## Metabolite changes in Cytospora chrysosperma lacking the Pmk1 MAP kinase

Pmk1 is a conserved MAP kinase that controls infection-related growth and virulence in many plant-pathogenic fungi. In the poplar canker fungus Cytospora chrysosperma, a mutant with the CcPmk1 gene deleted was compared with its wild-type parent. Both strains were grown for two days in shaken potato dextrose broth with sterilized poplar branches to mimic infection, then extracted in cold methanol for untargeted positive-mode LC-MS.

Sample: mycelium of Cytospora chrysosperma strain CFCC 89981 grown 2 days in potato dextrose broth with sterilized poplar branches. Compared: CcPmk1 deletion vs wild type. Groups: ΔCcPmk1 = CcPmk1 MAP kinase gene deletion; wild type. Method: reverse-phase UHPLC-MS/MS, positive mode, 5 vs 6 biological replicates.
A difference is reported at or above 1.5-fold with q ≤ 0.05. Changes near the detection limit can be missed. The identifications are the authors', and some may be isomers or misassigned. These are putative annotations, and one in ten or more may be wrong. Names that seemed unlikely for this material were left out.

Of 97 compounds compared, 6 were higher and 5 lower in “ΔCcPmk1” than in “wild type”.

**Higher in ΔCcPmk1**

| molecule | fold change | q |
| --- | --- | --- |
| 4-Guanidinobutanoic acid | 4.2-fold | 0.03 |
| S-Adenosylmethionine | 3.9-fold | 0.004 |
| 5'-Methylthioadenosine | 3.3-fold | 0.004 |
| NMN | 3.3-fold | 0.007 |
| S-Adenosylhomocysteine | 2.5-fold | 0.01 |
| Thr-Leu | 2.1-fold | 0.03 |

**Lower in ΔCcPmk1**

| metabolite | fold change | q |
| --- | --- | --- |
| Carnitine | 4.4-fold | 0.004 |
| Indole-3-acetic acid | 4-fold | 0.04 |
| CAR 2:0 | 3.8-fold | 0.03 |
| 9-OxoODE | 2.9-fold | 0.03 |
| Nicotinic acid | 2.8-fold | 0.004 |

S-adenosylmethionine, S-adenosylhomocysteine and 5'-methylthioadenosine, all linked to methionine recycling, are higher in the mutant, while carnitine and acetylcarnitine (CAR 2:0) are lower. The deletion mutant grows more slowly, so the ratio of fungus to broth and poplar material probably differs between the strains, and compounds that come from the medium may shift for that reason.